Title: Lipids detected in Vitis vinifera Ribolla Gialla grape berries and their compartments (negative ion mode)

Whole berries of the white wine grape Ribolla Gialla were collected from a commercial vineyard in north-eastern Italy at intervals through ripening. At harvest, skins, pulp and seeds were also separated and analysed on their own. Lipids were extracted with a chloroform–methanol (Folch-type) method and annotated by reversed-phase liquid chromatography with tandem mass spectrometry in negative ion mode. The list pools annotations across all of these materials.

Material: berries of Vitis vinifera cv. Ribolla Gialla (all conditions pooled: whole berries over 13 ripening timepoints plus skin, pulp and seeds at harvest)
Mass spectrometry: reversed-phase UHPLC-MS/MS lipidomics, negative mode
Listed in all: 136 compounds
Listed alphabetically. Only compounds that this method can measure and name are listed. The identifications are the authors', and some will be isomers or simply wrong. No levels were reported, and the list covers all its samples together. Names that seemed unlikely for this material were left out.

Arachidic acid; Behenic acid; Catechin or Epicatechin; Cer;O4 41:0; DGDG 16:0_18:3; DGDG 18:0_18:3; DGDG 18:1_18:2; DGDG 18:2_18:2; DGDG 18:2_18:3; DGDG 18:3_18:3; DGDG 34:0; DGDG 34:2; DGMG 18:2; DGMG 18:3; Disaccharide; dmPA 16:0_18:2.
dmPA 18:1_18:2; dmPA 18:2_18:2; FA 18:1; FA 18:2; HexCer 39:1;O4; HexCer 40:1;O4; HexCer 40:2;O3; HexCer 41:1;O4; HexCer 41:2;O3; HexCer 42:1;O4; HexCer 42:2;O3; HexCer 43:1;O4; HexCer 43:2;O3; HexCer 44:1;O4; HexCer 44:2;O3; HexCer;O3 34:1.
HexCer;O3 34:2; Hexose; Kaempferol glucoside; Lignoceric acid; LPC 16:0; LPC 18:0; LPC 18:1; LPC 18:2; LPC 18:3; LPE 16:0; LPE 18:2; Malic acid; MGDG 16:0_18:1; MGDG 18:0_18:3; MGDG 18:1_18:1; MGDG 18:1_18:2.
MGDG 18:2_18:2; MGDG 18:2_18:3; MGDG 18:3_18:3; mPA 16:0_18:1; mPA 16:0_18:2; mPA 16:0_18:3; mPA 18:0_18:1; mPA 18:1_18:1 or mPA 18:0_18:2; mPA 18:1_18:2; mPA 18:2_18:2; mPA 18:2_18:3; mPA 18:2_20:0; mPA 18:2_22:0; mPA 18:2_23:0; mPA 18:3_18:3; Oleanolic acid.
PA 14:0_18:2; PA 14:0_18:3; PA 16:0_16:1; PA 16:0_18:1; PA 16:0_18:2; PA 16:0_18:3; PA 18:0_18:1; PA 18:0_18:2; PA 18:0_18:3; PA 18:1_18:1; PA 18:1_18:2; PA 18:2_18:2; PA 18:2_18:3; PA 18:2_20:0; PA 18:2_22:0; PA 18:2_24:0.
PA 18:3_18:3; PC 14:0_18:2; PC 16:0_16:0; PC 16:0_18:1; PC 16:0_18:2; PC 16:0_18:3; PC 17:0_18:2; PC 18:0_18:1; PC 18:0_18:2; PC 18:0_18:3; PC 18:1_18:2; PC 18:2_18:2; PC 18:2_18:3; PC 18:2_20:0; PC 18:3_18:3; PE 16:0_18:1.
PE 16:0_18:2; PE 16:0_18:3; PE 18:0_18:1; PE 18:0_18:2; PE 18:0_18:3; PE 18:1_18:2; PE 18:2_18:2; PE 18:2_18:3; PE 18:2_20:0; PE 18:2_21:0; PE 18:2_22:0; PE 18:2_23:0; PE 18:2_24:0; PE 18:3_18:3; PE 18:3_20:0; PE 18:3_22:0.
PG 16:0_16:0; PG 16:0_16:1; PG 16:0_18:0; PG 16:0_18:1; PG 16:0_18:2; PG 16:0_18:3; PI 16:0_16:0; PI 16:0_18:1; PI 16:0_18:2; PI 16:0_18:3; PI 18:0_18:2; PI 18:2_18:2; PI 18:2_18:3; PI 18:3_18:3; PI 32:2; PS 18:2_20:0.
PS 18:2_21:0; PS 18:2_22:0; PS 18:2_23:0; PS 18:3_22:0; SQDG 16:0_18:2; SQDG 16:0_18:3; SQDG 18:2_18:3; Stearic acid.

Besides the usual membrane phospholipids and the galactolipids and sulfolipids of plastid membranes, the list includes methylated and dimethylated phosphatidic acids (mPA, dmPA), which had not been reported in grapes before. A few co-extracting non-lipid grape constituents are also present, among them malic acid, catechin or epicatechin and a kaempferol glucoside, along with the wax triterpenoid oleanolic acid. Because whole berries and separated skin, pulp and seeds are pooled here, the list does not show which compartment each lipid comes from.